Title: Intracellular metabolite changes in young Coscinodiscus radiatus cells exposed to Marinobacter culture filtrate

Young cells of the diatom Coscinodiscus radiatus were incubated for three days either in a 0.2 µm filtrate of Marinobacter sp. CS1 culture or in fresh medium with the same amino acid supplement. In this system, CS1 filtrate slows diatom division and induces extracellular vesicle production. Intracellular metabolites were measured by LC-MS.

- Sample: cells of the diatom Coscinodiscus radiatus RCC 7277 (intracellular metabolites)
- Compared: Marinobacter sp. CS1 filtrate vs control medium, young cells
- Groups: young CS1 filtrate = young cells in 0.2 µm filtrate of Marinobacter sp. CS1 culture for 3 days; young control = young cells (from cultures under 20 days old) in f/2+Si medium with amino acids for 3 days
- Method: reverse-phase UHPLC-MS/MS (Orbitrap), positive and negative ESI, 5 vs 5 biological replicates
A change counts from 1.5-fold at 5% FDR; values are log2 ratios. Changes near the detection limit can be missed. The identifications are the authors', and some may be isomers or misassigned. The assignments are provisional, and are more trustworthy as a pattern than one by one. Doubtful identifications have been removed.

Of 22 compounds tested, 7 were higher and 6 lower in “young CS1 filtrate” than in “young control”.

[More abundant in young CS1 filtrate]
molecule	log2 ratio	consistent replicates
Glutathione	+4.8	5/5
S-Adenosylhomocysteine	+1.9	5/5
Glutamic acid	+1.5	5/5
EPA	+1.4	5/5
Methionine	+1.1	5/5
Adenosine	+1.0	5/5
Adenine	+0.8	5/5

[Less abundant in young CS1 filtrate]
metabolite	log2 ratio	consistent replicates
2,3-Dihydroxypropane-1-sulfonic acid	-1.5	5/5
CAR 2:0	-1.4	5/5
Ornithine	-1.2	5/5
N6-Methyladenosine	-0.8	5/5
Carnitine	-0.7	5/5
CAR 4:0	-0.7	5/5

Glutathione rises very strongly, and S-adenosylhomocysteine, glutamate, methionine, adenosine and adenine are also higher. Acetylcarnitine, butyrylcarnitine, carnitine and ornithine fall. The filtrate is spent medium, so changes may reflect depleted nutrients as well as bacterial signals.